Title: Metabolite changes in Epimedium brevicornu leaf material after solid-state fermentation with Aspergillus cristatus

Epimedium brevicornu leaf material was compared before and after solid-state fermentation with Aspergillus cristatus, a fungus used in fermented teas. Fermentation adds fungal biomass and its products, and fungal enzymes can break down plant cell walls, esters and glycosides. The comparison therefore reflects both the fungus's own metabolites and its transformation of the plant's compounds.

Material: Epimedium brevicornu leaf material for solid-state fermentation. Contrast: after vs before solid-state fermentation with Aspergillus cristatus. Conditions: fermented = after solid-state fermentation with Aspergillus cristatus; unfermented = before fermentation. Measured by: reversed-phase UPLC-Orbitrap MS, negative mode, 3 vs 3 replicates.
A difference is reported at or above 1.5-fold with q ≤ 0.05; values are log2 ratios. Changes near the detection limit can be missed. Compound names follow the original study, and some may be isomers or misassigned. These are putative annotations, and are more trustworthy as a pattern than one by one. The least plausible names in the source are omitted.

Of 72 compounds tested, 24 were higher and 25 lower in “fermented” than in “unfermented”.

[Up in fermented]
Flavonol O-Hex-dHex O-Hex	+5.2, 3/3 agree
Flavoglaucin	+5.2, 3/3 agree
3-Methyl-2-oxobutanoic acid	+3.6, 3/3 agree
Hexandraside D	+3.5, 3/3 agree
Neoechinulin E	+2.4, 3/3 agree
Ikarisoside B	+2.2, 3/3 agree
Noranhydroicaritin 3-rhamnosyl-(1->2)-rhamnoside	+2.2, 3/3 agree
Afzelin	+2.2, 3/3 agree
Hyperoside	+2.0, 3/3 agree
Icariin	+2.0, 3/3 agree
Anhydroicaritin 3,7-diglucoside	+1.9, 3/3 agree
12-Hydroxyjasmonic acid	+1.9, 3/3 agree
Mannitol	+1.6, 3/3 agree
Sagittatoside A	+1.4, 3/3 agree
Caffeic acid	+1.4, 3/3 agree
trans-Aconitic acid	+1.3, 3/3 agree
Jasmonic acid	+1.3, 3/3 agree
Quercitrin	+1.2, 3/3 agree
Epimedoside C	+1.2, 3/3 agree
Apigenin	+1.2, 3/3 agree
3-Isopropylmalic acid	+1.1, 3/3 agree
FA 18:1;O	+1.0, 3/3 agree
12,13-DiHOME	+0.8, 3/3 agree
2-Oxoglutaric acid	+0.7, 3/3 agree

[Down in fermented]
Caffeoylquinic acid	-6.2, 3/3 agree
3-O-Feruloylquinic acid	-6.2, 3/3 agree
Guanosine	-5.1, 3/3 agree
4-p-Coumaroylquinic acid	-4.6, 3/3 agree
13-HOTrE	-4.4, 3/3 agree
LPE 18:3	-3.3, 3/3 agree
myo-Inositol	-2.8, 3/3 agree
LPC 18:3	-2.5, 3/3 agree
LPE 18:2	-2.4, 3/3 agree
LPI 18:3	-2.4, 3/3 agree
Arabitol	-2.2, 3/3 agree
5-p-Coumaroylquinic acid	-2.1, 3/3 agree
Uridine	-2.0, 3/3 agree
LPE 16:0	-2.0, 3/3 agree
Trehalose	-1.9, 3/3 agree
Gallic acid	-1.9, 3/3 agree
Malic acid	-1.9, 3/3 agree
Phosphate	-1.8, 3/3 agree
Azelaic acid	-1.8, 3/3 agree
Epimedoside A	-1.4, 3/3 agree
Caffeic acid hexoside	-1.3, 3/3 agree
9-HODE	-1.3, 3/3 agree
9,10-DiHOME	-1.0, 3/3 agree
Quinic acid	-1.0, 3/3 agree
DGMG 18:3	-0.9, 3/3 agree

Caffeoyl-, feruloyl- and coumaroylquinic acids fall steeply while free caffeic acid rises, consistent with hydrolysis of these esters during fermentation. The fungal metabolites flavoglaucin and neoechinulin E increase. Several flavonol glycosides, including icariin, ikarisoside B, hyperoside and afzelin, rise about four-fold; this may partly reflect easier extraction from fungus-degraded tissue and not only new synthesis.